# Late leaf metabolite response of the Arabidopsis cdk8 Mediator kinase mutant to Pseudomonas syringae, 72 h

The cdk8 mutant lacks the kinase subunit of the Mediator kinase module, a regulator of RNA polymerase II transcription that influences stress and defence gene expression. Leaves of 5-week-old mutant plants were infiltrated with virulent Pseudomonas syringae pv. tomato DC3000 or with 10 mM MgCl2 and harvested three days later for positive-mode reverse-phase LC-MS.

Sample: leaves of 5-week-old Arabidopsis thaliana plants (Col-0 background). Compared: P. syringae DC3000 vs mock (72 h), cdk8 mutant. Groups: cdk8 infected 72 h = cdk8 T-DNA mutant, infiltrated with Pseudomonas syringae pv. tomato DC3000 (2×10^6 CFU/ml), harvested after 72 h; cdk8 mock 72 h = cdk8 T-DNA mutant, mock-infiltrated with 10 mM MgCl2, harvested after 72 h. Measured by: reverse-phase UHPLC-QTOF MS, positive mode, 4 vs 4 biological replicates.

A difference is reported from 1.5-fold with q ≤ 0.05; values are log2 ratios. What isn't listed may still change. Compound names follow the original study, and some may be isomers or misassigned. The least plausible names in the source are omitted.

Of 44 compounds compared, 35 were higher and 2 lower in “cdk8 infected 72 h” than in “cdk8 mock 72 h”.

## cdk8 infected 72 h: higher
Pipecolic acid; +6.9, 4/4 agree, q=3e-10
Tryptophan; +5.1, 4/4 agree, q=6e-09
gamma-Glu-Leu; +4.5, 4/4 agree, q=6e-09
Hypoxanthine; +4.4, 4/4 agree, q=4e-09
Phe-Glu; +4.0, 4/4 agree, q=6e-09
LPC 16:0; +3.8, 4/4 agree, q=1e-06
Leucine; +3.5, 4/4 agree, q=2e-08
LPC 18:3; +3.4, 4/4 agree, q=1e-07
Methionine; +3.4, 4/4 agree, q=1e-08
Isoleucine; +3.4, 4/4 agree, q=2e-08
gamma-Glu-Ile; +3.3, 4/4 agree, q=6e-08
LPE 16:0; +3.3, 4/4 agree, q=2e-06
Phenylalanine; +3.2, 4/4 agree, q=3e-08
Tyrosine; +3.0, 4/4 agree, q=4e-07
LPC 18:1; +2.9, 4/4 agree, q=3e-06
LPC 18:0; +2.7, 4/4 agree, q=1e-05
Jasmonoylisoleucine; +2.6, 4/4 agree, q=1e-06
Arginine; +2.3, 4/4 agree, q=2e-07
GABA; +2.2, 4/4 agree, q=3e-07
Succinyladenosine; +1.9, 4/4 agree, q=3e-07
LPE 18:2; +1.8, 4/4 agree, q=7e-05
Guanosine; +1.7, 4/4 agree, q=2e-06
LPC 18:2; +1.6, 4/4 agree, q=2e-05
Asp-Leu; +1.5, 4/4 agree, q=1e-05
Ile-Ile; +1.4, 4/4 agree, q=8e-05
5'-Methylthioadenosine; +1.3, 4/4 agree, q=2e-05
Phe-Val; +1.3, 4/4 agree, q=3e-05
Sinapic acid; +1.3, 4/4 agree, q=3e-05
Glutamine; +1.2, 4/4 agree, q=1e-05
Threonine; +1.2, 4/4 agree, q=9e-06
Uric acid; +1.0, 4/4 agree, q=3e-05
Ile-Leu; +0.9, 4/4 agree, q=0.0008
Pyroglutamic acid; +0.8, 4/4 agree, q=0.0003
Adenosine; +0.8, 4/4 agree, q=0.0003
Xanthine; +0.7, 4/4 agree, q=0.0003

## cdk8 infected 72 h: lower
Citrulline; -2.6, 4/4 agree, q=4e-08
Glutamic acid; -0.9, 4/4 agree, q=0.0001

Pipecolic acid rises more than 100-fold and tryptophan about 34-fold, alongside large increases in gamma-glutamyl dipeptides, branched-chain and aromatic amino acids and lysophospholipids. Citrulline and glutamic acid fall. At this stage infected leaves carry a heavy bacterial load and damaged tissue, which may contribute to the broad rise in amino acids and dipeptides.